PS 40:5

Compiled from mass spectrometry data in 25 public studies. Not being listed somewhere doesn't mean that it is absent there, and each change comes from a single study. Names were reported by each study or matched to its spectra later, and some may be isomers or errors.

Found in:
liver (Mus musculus): 2 studies
semen (Capra hircus): 1 study
CHO-K1 cells (Cricetulus griseus): 1 study
blood plasma (Gadus morhua): 1 study
foreskin fibroblasts (Homo sapiens): 1 study
HL-60 cells (Homo sapiens): 1 study
Huh7 cells (Homo sapiens): 1 study
skeletal muscle (Homo sapiens): 1 study
heart left ventricle (Homo sapiens): 1 study
meningioma (Homo sapiens): 1 study
semen (Homo sapiens): 1 study
THP-1 macrophages (Homo sapiens): 1 study
esophageal squamous cell carcinoma cells (Homo sapiens): 1 study
brain organoids (Homo sapiens): 1 study
sperm (Mus musculus): 1 study
gastrocnemius muscle (Mus musculus): 1 study
spleen B cells (Mus musculus): 1 study
C2C12 cells (Mus musculus): 1 study
heart (Mus musculus): 1 study
cerebral cortex (Mus musculus): 1 study
testis (Mytilus edulis): 1 study
ovary (Mytilus edulis): 1 study
longissimus dorsi muscle (Ovis aries): 1 study
leaf (Solanum lycopersicum): 1 study

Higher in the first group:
mouse C2C12 cells | Scd1 knockout vs wild type, both differentiated with 10 µM oleic acid | 1.5x (n=3)

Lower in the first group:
mouse C2C12 cells | brown adipocyte-like differentiation (96 h) vs undifferentiated, wild type | 1.7x (n=3)
thioglycollate-elicited peritoneal macrophages of 12-week-old C57BL/6 mice | FACS sorting vs directly pelleted | 1.8x (n=5)
thioglycollate-elicited peritoneal macrophages of 12-week-old C57BL/6 mice | antibody staining plus FACS sorting vs directly pelleted | 6.4x (n=5)

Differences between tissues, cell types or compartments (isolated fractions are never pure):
Mytilus edulis | ovary vs testis | 13x lower (n=43)